Title: Valeric acid

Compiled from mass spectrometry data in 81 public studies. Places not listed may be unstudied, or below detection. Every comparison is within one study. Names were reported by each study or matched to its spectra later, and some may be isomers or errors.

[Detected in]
  feces (Homo sapiens)	15 studies
  feces (Mus musculus)	13 studies
  blood serum (Mus musculus)	10 studies
  blood plasma (Homo sapiens)	8 studies
  blood serum (Homo sapiens)	6 studies
  cecal contents (Mus musculus)	4 studies
  cecal contents (Gallus gallus)	3 studies
  colon contents (Mus musculus)	3 studies
  cecal content (Rattus norvegicus)	2 studies
  feces (Rattus norvegicus)	2 studies
  feces (Bos taurus)	1 study
  feces (Felis catus)	1 study
  HCCLM3 cells (Homo sapiens)	1 study
  colostrum (Homo sapiens)	1 study
  nasopharynx (Homo sapiens)	1 study
  meconium (Homo sapiens)	1 study
  oropharynx (Homo sapiens)	1 study
  beer residue (Hordeum vulgare with Triticum dicoccon)	1 study
  blood plasma (Mus musculus)	1 study
  hepatocellular carcinoma (Mus musculus)	1 study
  liver (Mus musculus)	1 study
  intestinal contents (Mus musculus)	1 study
  kidney (Mus musculus)	1 study
  feces (Mus musculus with Lacticaseibacillus rhamnosus with Bifidobacterium animalis with Bifidobacterium breve with Bifidobacterium longum)	1 study
  colonic contents (Ovis aries)	1 study
  cheese (Ovis aries with Penicillium roqueforti)	1 study
  rumen contents (Ovis aries)	1 study
  blood serum (Rattus norvegicus)	1 study
  intestinal contents (Rattus norvegicus)	1 study
  cultured cells (Staphylococcus aureus)	1 study
  blood serum (Sus scrofa)	1 study
  forest soil (microbial community)	1 study
  supragingival dental plaque (microbial community with Homo sapiens)	1 study
  sediment porewater (microbial community)	1 study

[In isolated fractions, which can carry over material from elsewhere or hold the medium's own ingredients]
  culture medium (Lachnospiraceae bacterium)	1 study
  gut microbiome culture, culture medium (microbial community)	1 study

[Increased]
  cecal content of 7-week-old female C57BL/6 mice | Envigo (hyperparasitemia-susceptible) vs Jackson (resistant) vendor mice | 1.5× (n=6)
  anaerobic PYG culture medium supernatant | Lachnospiraceae bacterium culture supernatant vs uninoculated PYG medium | 6.8× (n=3)
  feces of mice | ionizing radiation vs sham | 3.7× (n=5)
  feces of female BALB/c mice | synbiotic 2'-FL, LNnT and B. breve M-16V vs none, both in beta-lactoglobulin-sensitized mice | 3× (n=4)
  colonic and rectal feces of neonatal Wistar rats | sodium butyrate vs saline for 2 weeks, both after hypoxic-ischemic brain damage | 1.9× (n=6)
  intestinal contents of mice | Clostridium butyricum spores vs none, both after renal ischemia-reperfusion | 2.4× (n=7)
  kidneys of mice | Clostridium butyricum spores vs none, both after renal ischemia-reperfusion | 1.7× (n=7)

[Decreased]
  human blood serum | clear cell renal cell carcinoma vs healthy volunteers | 2.2× (n=10)
  serum of mice | renal ischemia-reperfusion vs sham | 1.7× (n=7)
  feces of female C57BL/6J mice | vancomycin vs saline, day 7 | 650× (n=5)
  feces of female C57BL/6J mice | levofloxacin vs saline, day 7 | 230× (n=5)
  feces of female C57BL/6J mice | linezolid vs saline, day 7 | 710× (n=5)
  human feces | acute kidney injury vs healthy | 2.8× (n=17)
  colonic and rectal feces of neonatal Wistar rats | hypoxic-ischemic brain damage vs sham surgery, both given saline | 4.6× (n=6)
  human feces | infants vs their mothers | 22× (n=65)
  human feces | inflammatory bowel disease vs healthy controls | 2.5× (n=43)
  feces of female C57BL/6J mice | antibiotic treatment vs untreated | 3× (n=8)
  intestinal contents of mice | renal ischemia-reperfusion vs sham | 6.7× (n=7)
  kidneys of mice | renal ischemia-reperfusion vs sham | 2.2× (n=7)